DG 35:1

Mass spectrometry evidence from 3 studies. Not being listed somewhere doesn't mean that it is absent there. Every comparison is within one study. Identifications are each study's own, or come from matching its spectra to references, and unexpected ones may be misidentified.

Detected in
cultured cells (Escherichia coli) | 1 study
breast milk (Homo sapiens) | 1 study
blood plasma (Homo sapiens) | 1 study